TG 18:1_18:2_20:2

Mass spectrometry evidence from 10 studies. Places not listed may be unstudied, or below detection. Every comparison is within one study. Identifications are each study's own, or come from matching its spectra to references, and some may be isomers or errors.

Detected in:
  liver (Mus musculus) — 3 studies
  colorectal tumor (Homo sapiens) — 1 study
  gingiva (Homo sapiens) — 1 study
  skin wound (Mus musculus) — 1 study
  blood plasma (Mus musculus) — 1 study
  heart (Mus musculus) — 1 study
  testis (Mus musculus) — 1 study
  backfat (Sus scrofa) — 1 study
  liver (Sus scrofa) — 1 study

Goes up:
  backfat of finishing pigs; 30% DDGS diet vs control diet: 1.6× (n=6)